# TG 18:1_18:2_20:4

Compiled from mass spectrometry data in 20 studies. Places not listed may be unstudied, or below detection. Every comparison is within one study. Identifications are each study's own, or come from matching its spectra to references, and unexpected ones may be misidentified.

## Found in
  liver (Mus musculus); 4 studies
  blood plasma (Homo sapiens); 2 studies
  blood plasma (Mus musculus); 2 studies
  liver (Canis lupus familiaris); 1 study
  colorectal tumor (Homo sapiens); 1 study
  breast milk (Homo sapiens); 1 study
  cortical organoids (Homo sapiens); 1 study
  gingiva (Homo sapiens); 1 study
  heart (Mus musculus); 1 study
  skin wound (Mus musculus); 1 study
  skin (Mus musculus); 1 study
  milk (Mus musculus); 1 study
  gastrocnemius muscle (Mus musculus); 1 study
  testis (Mus musculus); 1 study
  retina (Mus musculus); 1 study
  liver (Sus scrofa); 1 study

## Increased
  high-MUFA diet vs low-fat diet, both at room temperature, in interscapular brown adipose tissue of mice: 1.9× (n=5)
  methionine-choline deficient diet vs control diet, in liver of mice: 11× (n=6)